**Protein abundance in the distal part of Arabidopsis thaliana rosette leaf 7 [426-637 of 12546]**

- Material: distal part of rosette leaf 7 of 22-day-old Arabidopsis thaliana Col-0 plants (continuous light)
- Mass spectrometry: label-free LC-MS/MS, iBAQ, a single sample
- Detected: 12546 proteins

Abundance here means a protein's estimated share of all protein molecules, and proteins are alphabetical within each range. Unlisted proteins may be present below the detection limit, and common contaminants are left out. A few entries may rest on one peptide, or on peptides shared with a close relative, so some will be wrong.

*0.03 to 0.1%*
Actin-depolymerizing factor 2 (ADF2) [Q39251]; Ankyrin repeat domain-containing protein 2A (AKR2A) [Q9SAR5]; Ankyrin repeat domain-containing protein 2B (AKR2B) [Q29Q26]; Alanine aminotransferase 1, mitochondrial (ALAAT1) [F4I7I0]; Aldehyde dehydrogenase family 2 member B4, mitochondrial (ALDH2B4) [Q9SU63]; Aldehyde dehydrogenase family 2 member C4 (ALDH2C4) [Q56YU0]; GDSL esterase/lipase APG (APG) [Q9LU14]; L-ascorbate peroxidase 3 (APX3) [Q42564]; Aspartate aminotransferase, mitochondrial (ASP1) [P46643]; At1g04040/F21M11_2 (At1g04040) [AT1G04040]; protein-synthesizing GTPase (At1g04170) [AT1G04170]; Probable phosphoglucomutase, cytoplasmic 1 (At1g23190) [O49299]; Leucine-rich repeat (LRR) family protein (At1g33590) [AT1G33590].
AT1G51400; Phosphoglycerate kinase 2, chloroplastic (At1g56190) [P50318]; Probable lactoylglutathione lyase, chloroplastic (At1g67280) [Q8W593]; Small ribosomal subunit protein cS23z (At1g68590) [Q9SX22]; Pectinesterase, putative (At1g76160) [AT1G76160]; Succinate--CoA ligase [ADP-forming] subunit beta, mitochondrial (At2g20420) [O82662]; Adenine nucleotide alpha hydrolases-like superfamily protein (At2g47710) [AT2G47710]; UspA domain-containing protein (At3g11930) [AT3G11930]; AT3g17020/K14A17_14 (At3g17020) [AT3G17020]; Leucine-rich repeat-containing N-terminal plant-type domain-containing protein (At3g20820) [AT3G20820]; Major latex protein-like (At3g26460) [AT3G26460]; AT3G44100; (thale cress) hypothetical protein (At3g48140) [AT3G48140].
ATP synthase subunit d, mitochondrial (At3g52300) [Q9FT52]; Peptidase A1 domain-containing protein (At3g54400) [AT3G54400]; Uncharacterized protein At3g62530 (At3g62530) [AT3G62530]; Thylakoid lumenal 16.5 kDa protein, chloroplastic (At4g02530) [O22773]; Nascent polypeptide-associated complex subunit alpha-like protein 4 (At4g10480) [Q9SZY1]; AT4g30010/F6G3_40 (At4g30010) [AT4G30010]; Tautomerase/MIF superfamily protein (At5g01650) [AT5G01650]; Uncharacterized protein At5g02240 (At5g02240) [Q94EG6]; Peptidase A1 domain-containing protein (At5g07030) [AT5G07030]; RNA helicase (At5g11200) [AT5G11200]; ATP synthase subunit O, mitochondrial (At5g13450) [Q96251]; Nascent polypeptide-associated complex subunit alpha-like protein 3 (At5g13850) [Q6ICZ8]; 30S ribosomal protein (At5g24490) [AT5G24490].
GDP-mannose 3,5-epimerase (At5g28840) [Q93VR3]; Large ribosomal subunit protein bL19cy (At5g47190) [Q8RXX5]; Chaperone protein dnaJ 3 (ATJ3) [Q94AW8]; ATP synthase subunit gamma, mitochondrial (ATPC) [Q96250]; ATP synthase subunit a, chloroplastic (atpI) [P56758]; ATTLL1 [AT1G45201]; Copper transport protein ATX1 (ATX1) [Q94BT9]; UDP-D-apiose/UDP-D-xylose synthase 2 (AXS2) [Q9SGE0]; Protein BTR1 (BTR1) [Q9LZ82]; Cinnamyl alcohol dehydrogenase 7 (CAD7) [Q02971]; Calmodulin-6 (CAM6) [Q03509]; Cell division control protein 48 homolog A (CDC48A) [P54609]; Clathrin heavy chain 2 (CHC2) [Q0WLB5].
Magnesium-chelatase subunit ChlD, chloroplastic (CHLD) [Q9SJE1]; Magnesium-chelatase subunit ChlI-1, chloroplastic (CHLI1) [P16127]; Chlorophyllase-1 (CLH1) [O22527]; Chloroplastic ATP-dependent Clp protease proteolytic subunit 1 (clpP1) [P56772]; Calnexin homolog 1 (CNX1) [P29402]; Calvin cycle protein CP12-1, chloroplastic (CP12-1) [O22914]; 10 kDa chaperonin, mitochondrial (CPN10) [P34893]; Chaperonin CPN60, mitochondrial (CPN60) [P29197]; Magnesium-protoporphyrin IX monomethyl ester [oxidative] cyclase, chloroplastic (CRD1) [Q9M591]; Calreticulin-2 (CRT2) [Q38858]; Amine oxidase [copper-containing] alpha 2, peroxisomal (CuAOalpha2) [F4IAX0]; Bifunctional L-3-cyanoalanine synthase/cysteine synthase C1, mitochondrial (CYSC1) [Q9S757]; Protease Do-like 1, chloroplastic (DEGP1) [O22609].
Glutathione S-transferase DHAR3, chloroplastic (DHAR3) [Q8LE52]; Phosphoacetylglucosamine mutase (DRT101) [P57750]; 1-deoxy-D-xylulose 5-phosphate reductoisomerase, chloroplastic (DXR) [Q9XFS9]; Pyruvate dehydrogenase E1 component subunit alpha-1, mitochondrial (E1 ALPHA) [P52901]; EMB1241 [AT5G17710]; Glutathione reductase, chloroplastic (EMB2360) [P42770]; ENH1 [AT5G17170]; Dehydrin ERD14 (ERD14) [P42763]; Expansin-A1 (EXPA1) [Q9C554]; Formate dehydrogenase, chloroplastic/mitochondrial (FDH1) [Q9S7E4]; Peptidyl-prolyl cis-trans isomerase FKBP13, chloroplastic (FKBP13) [Q9SCY2]; Peptidyl-prolyl cis-trans isomerase FKBP16-3, chloroplastic (FKBP16-3) [O22870]; Fasciclin-like arabinogalactan protein 13 (FLA13) [Q9FFH6].
Fasciclin-like arabinogalactan protein 2 (FLA2) [Q9SU13]; Bifunctional protein FolD 2 (FOLD2) [Q9LHH7]; ATP-dependent zinc metalloprotease FTSH 5, chloroplastic (FTSH5) [Q9FH02]; Gamma carbonic anhydrase 2, mitochondrial (GAMMACA2) [Q9C6B3]; Glycerophosphodiester phosphodiesterase GDPDL1 (GDPDL1) [Q7Y208]; Gamma-glutamyl peptidase 1 (GGP1) [Q9M0A7]; Glycine dehydrogenase (decarboxylating) 2, mitochondrial (GLDP2) [O80988]; Phospholipid hydroperoxide glutathione peroxidase 1, chloroplastic (GPX1) [P52032]; 14-3-3-like protein GF14 epsilon (GRF10) [P48347]; Glutamate--cysteine ligase, chloroplastic (GSH1) [P46309]; Glutathione S-transferase L3 (GSTL3) [Q9LZ06]; Glutathione S-transferase U5 (GSTU5) [P46421]; Protein HIGH CHLOROPHYLL FLUORESCENCE PHENOTYPE 244, chloroplastic (HCF244) [O65502].
Uroporphyrinogen decarboxylase 1, chloroplastic (HEME1) [Q93ZB6]; Stress-response A/B barrel domain-containing protein HS1 (HS1) [Q9LUV2]; Heat shock 70 kDa protein 14 (HSP70-14) [Q9S7C0]; Heat shock 70 kDa protein 7, chloroplastic (HSP70-7) [Q9LTX9]; Isocitrate dehydrogenase [NAD] regulatory subunit 1, mitochondrial (IDH1) [Q8LFC0]; 3-isopropylmalate dehydratase large subunit, chloroplastic (IIL1) [Q94AR8]; 4-hydroxy-3-methylbut-2-en-1-yl diphosphate synthase (ferredoxin), chloroplastic (ISPG) [F4K0E8]; Jacalin-related lectin 35 (JAL35) [O04309]; Long chain acyl-CoA synthetase 4 (LACS4) [Q9T0A0]; Leucine aminopeptidase 1 (LAP1) [P30184]; Photosystem I chlorophyll a/b-binding protein 2, chloroplastic (LHCA2) [Q9SYW8]; Light-regulated protein 1, chloroplastic (LIR1) [Q96500]; Dihydrolipoyl dehydrogenase 2, chloroplastic (LPD2) [F4JLP5].
Leucine-rich repeat extensin-like protein 3 (LRX3) [Q9T0K5]; Non-specific lipid transfer protein GPI-anchored 1 (LTPG1) [Q9C7F7]; Diaminopimelate decarboxylase 2, chloroplastic (LYSA2) [Q94A94]; Probable steroid-binding protein 3 (MP3) [Q9SK39]; Puromycin-sensitive aminopeptidase (MPA1) [Q8H0S9]; Probable mitochondrial-processing peptidase subunit beta, mitochondrial (MPPbeta) [Q42290]; 5-methyltetrahydropteroyltriglutamate--homocysteine methyltransferase 2 (MS2) [Q9SRV5]; NADP-dependent malic enzyme 2 (NADP-ME2) [Q9LYG3]; Nucleoside diphosphate kinase II, chloroplastic (NDPK2) [O64903]; Nuclear transport factor 2B (NTF2B) [Q9C7F5]; NADPH-dependent thioredoxin reductase 3 (NTRC) [O22229]; Outer envelope pore protein 16-1, chloroplastic (OEP161) [Q9ZV24]; Proteasome subunit alpha type-2-A (PAB1) [O23708].
Proteasome subunit alpha type-1-A (PAF1) [P34066]; Proteasome subunit alpha type-3 (PAG1) [O23715]; Probable plastid-lipid-associated protein 8, chloroplastic (PAP8) [Q941D3]; Protein disulfide-isomerase like 2-1 (PDIL2-1) [O22263]; 3-ketoacyl-CoA thiolase 2, peroxisomal (PED1) [Q56WD9]; Peroxidase 34 (PER34) [Q9SMU8]; 6-phosphogluconate dehydrogenase, decarboxylating 2 (PGD2) [Q9FWA3]; 2,3-bisphosphoglycerate-independent phosphoglycerate mutase 1 (PGM1) [O04499]; Probable 2,3-bisphosphoglycerate-independent phosphoglycerate mutase 2 (PGM2) [Q9M9K1]; Phosphoglucomutase, chloroplastic (PGMP) [Q9SCY0]; Alpha-glucan phosphorylase 2, cytosolic (PHS2) [Q9SD76]; Phosphomannomutase (PMM) [O80840]; Photosynthetic NDH subunit of lumenal location 5, chloroplastic (PNSL5) [Q9ASS6].
Presequence protease 1, chloroplastic/mitochondrial (PREP1) [Q9LJL3]; Cysteine proteinase RD21A (RD21A) [P43297]; UDP-arabinopyranose mutase 2 (RGP2) [Q9LFW1]; RIC7 [AT4G28560]; Large ribosomal subunit protein uL1z (RPL10AA) [Q8VZB9]; Large ribosomal subunit protein uL13c (RPL13) [Q9SYL9]; Large ribosomal subunit protein uL22c (rpl22) [P56795]; Large ribosomal subunit protein eL22z (RPL22B) [Q9M9W1]; Large ribosomal subunit protein eL30y (RPL30B) [Q8VZ19]; Large ribosomal subunit protein eL37x (RPL37C) [Q8LEM8]; Large ribosomal subunit protein eL38z/eL38y (RPL38A) [O22860]; Large ribosomal subunit protein uL4z (RPL4A) [Q9SF40]; Small ribosomal subunit protein eS10x (RPS10C) [Q9LTF2].
Small ribosomal subunit protein uS13c (RPS13) [P42732]; Small ribosomal subunit protein uS19u (RPS15A) [Q08112]; Small ribosomal subunit protein uS2c (rps2) [P56797]; Small ribosomal subunit protein uS10y (RPS20B) [Q9STY6]; Small ribosomal subunit protein uS5y/uS5u/uS5v (RPS2B) [Q93VB8]; Small ribosomal subunit protein eS30z/eS30y/eS30x (RPS30A) [P49689]; Small ribosomal subunit protein eS1z (RPS3AA) [Q9CAV0]; Small ribosomal subunit protein uS7cz/uS7cy (rps7-A) [P61841]; Small ribosomal subunit protein eS7z (RPS7A) [Q9C514]; Small ribosomal subunit protein uS8c (rps8) [P56801]; Small ribosomal subunit protein uS9c (RPS9) [Q9XJ27]; Adenosylhomocysteinase 2 (SAHH2) [Q9LK36]; Selenium-binding protein 2 (SBP2) [Q93WN0].
S-formylglutathione hydrolase (SFGH) [Q8LAS8]; Spermidine synthase 1 (SPDSYN1) [Q9ZUB3]; Rhodanese-like domain-containing protein 9, chloroplastic (STR9) [O48529]; Protein THYLAKOID FORMATION 1, chloroplastic (THF1) [Q9SKT0]; Protein TIC110, chloroplastic (TIC110) [Q8LPR9]; Protein TIC 62, chloroplastic (TIC62) [Q8H0U5]; Eukaryotic translation initiation factor 3 subunit I (TIF3I1) [Q38884]; Temperature-induced lipocalin-1 (TIL) [Q9FGT8]; Thylakoid lumenal 17.4 kDa protein, chloroplastic (TL17) [P81760]; Threonine synthase 1, chloroplastic (TS1) [Q9S7B5]; TUBA3 [AT5G19780]; Tubulin beta-4 chain (TUBB4) [P24636]; Ubiquitin-conjugating enzyme E2 10 (UBC10) [P35133].
UDP-glucose 6-dehydrogenase 2 (UGD2) [Q9LIA8]; V-type proton ATPase subunit C (VHA-C) [Q9SDS7]; Obg-like ATPase 1 (YchF1) [Q9SA73]; ATP synthase protein YMF19 (YMF19) [P93303].

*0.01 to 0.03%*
ATP-citrate synthase beta chain protein 2 (ACLB-2) [Q9FGX1]; Aconitate hydratase 3, mitochondrial (ACO3) [Q9SIB9]; Metacaspase-4 (AMC4) [O64517]; Aspartate aminotransferase, cytoplasmic isozyme 1 (ASP2) [P46645]; Probable elongation factor 1-gamma 1 (At1g09640) [O04487]; Pathogenesis-related protein 5 (At1g75040) [P28493]; Translocon-associated protein subunit alpha (At2g21160) [P45434]; At2g27680/F15K20.22 (At2g27680) [AT2G27680]; Dienelactone hydrolase domain-containing protein (At3g23600) [AT3G23600]; (thale cress) hypothetical protein (At5g12120) [AT5G12120]; AT5G37360; ATP synthase subunit delta', mitochondrial (At5g47030) [Q96252]; Branched-chain-amino-acid aminotransferase 3, chloroplastic (BCAT3) [Q9M401]; ATP-dependent Clp protease proteolytic subunit 4, chloroplastic (CLPP4) [Q94B60].
Probable calcium-binding protein CML13 (CML13) [Q94AZ4]; Peptidyl-prolyl cis-trans isomerase FKBP16-4, chloroplastic (FKBP16-4) [Q9SR70]; Glutamine synthetase cytosolic isozyme 1-3 (GLN1-3) [Q9LVI8]; 14-3-3-like protein G-BOX factor 14 lambda (GRF6) [P48349]; Glutaredoxin-C5, chloroplastic (GRXC5) [Q8GWS0]; Glutamate-1-semialdehyde 2,1-aminomutase 1, chloroplastic (GSA1) [P42799]; Glutathione S-transferase F6 (GSTF6) [P42760]; Delta-aminolevulinic acid dehydratase 1, chloroplastic (HEMB1) [Q9SFH9]; Isocitrate dehydrogenase [NAD] catalytic subunit 5, mitochondrial (IDH5) [Q945K7]; Dihydrolipoyllysine-residue acetyltransferase component 4 of pyruvate dehydrogenase complex, chloroplastic (LTA2) [Q9SQI8]; Methylesterase 2 (MES2) [O80476]; Methylenetetrahydrofolate reductase (NADH) 2 (MTHFR2) [O80585]; Bifunctional dTDP-4-dehydrorhamnose 3,5-epimerase/dTDP-4-dehydrorhamnose reductase (NRS/ER) [Q9LQ04]; Thioredoxin reductase 2 (NTR2) [Q39242].
Patellin-1 (PATL1) [Q56WK6]; Proteasome subunit beta type-2-B (PBD2) [O24633]; Pyridoxal 5'-phosphate synthase subunit PDX1.1 (PDX11) [O80448]; Protein POST-ILLUMINATION CHLOROPHYLL FLUORESCENCE INCREASE, chloroplastic (PIFI) [Q9LVZ5]; Phosphoserine aminotransferase 1, chloroplastic (PSAT1) [Q96255]; Pyruvate, phosphate dikinase regulatory protein 1, chloroplastic (RP1) [O49562]; Large ribosomal subunit protein uL29z (RPL35A) [Q9SF53]; Small ribosomal subunit protein bS6c (RPS6) [Q8VY91]; Putative elongation factor TypA-like SVR3, chloroplastic (SVR3) [F4K410]; Eukaryotic translation initiation factor 3 subunit F (TIF3F1) [O04202]; Acetylornithine aminotransferase, chloroplastic/mitochondrial (WIN1) [Q9M8M7].